== Metabolites detected in serum of male C57BL/6 mice by negative-mode reverse-phase LC-MS ==

Serum was collected from male C57BL/6 mice kept at normal humidity or at 90% relative humidity for 7, 14 or 28 days. The study tested whether prolonged exposure to a damp environment changes the gut microbiota and the circulating metabolites linked to it. Metabolites were extracted with methanol and profiled by untargeted reverse-phase liquid chromatography–mass spectrometry in negative ion mode. Samples from all conditions are treated together here.

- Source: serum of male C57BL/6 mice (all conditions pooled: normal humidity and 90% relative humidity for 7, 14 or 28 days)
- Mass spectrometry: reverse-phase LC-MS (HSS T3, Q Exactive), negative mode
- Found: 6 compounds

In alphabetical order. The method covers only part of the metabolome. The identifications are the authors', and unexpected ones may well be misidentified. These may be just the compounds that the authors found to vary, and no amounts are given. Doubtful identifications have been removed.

- Cinnamoylglycine
- Hippuric acid
- Phenylalanine
- Taurocholic acid
- Xanthosine
- Xanthurenic acid

Several of these compounds are linked to gut bacteria. Hippuric acid and cinnamoylglycine are glycine conjugates of aromatic acids that largely come from microbial breakdown of dietary polyphenols and aromatic amino acids. Taurocholic acid is a taurine-conjugated bile acid, and xanthurenic acid is a product of the kynurenine branch of tryptophan breakdown.